PA 32:0

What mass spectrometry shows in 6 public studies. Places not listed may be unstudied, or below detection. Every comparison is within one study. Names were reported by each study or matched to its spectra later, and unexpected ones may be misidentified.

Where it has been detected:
THP-1 macrophages (Homo sapiens) | 1 study
heart (Mus musculus) | 1 study
inner ear (Mus musculus) | 1 study
brown adipose tissue (Mus musculus) | 1 study
cultured cells (Mycolicibacterium smegmatis) | 1 study
cultured cells (Saccharomyces cerevisiae) | 1 study